LPE 22:2

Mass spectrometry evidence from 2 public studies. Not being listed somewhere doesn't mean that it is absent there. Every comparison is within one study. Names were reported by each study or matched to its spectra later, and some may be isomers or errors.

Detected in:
  breast cancer cell lines (Homo sapiens)	1 study
  ovary (Mytilus edulis)	1 study
  testis (Mytilus edulis)	1 study